## TG 20:3_36:2

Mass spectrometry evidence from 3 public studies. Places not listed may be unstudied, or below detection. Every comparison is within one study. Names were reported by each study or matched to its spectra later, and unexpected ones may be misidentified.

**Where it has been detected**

• N/TERT-1 cells (Homo sapiens); 1 study
• breast cancer cell lines (Homo sapiens); 1 study
• EO771 cells (Mus musculus); 1 study

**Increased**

• palmitoleic acid (5 µM, 2 days) vs DMSO — mouse EO771 breast cancer cells — 3.1× (n=3)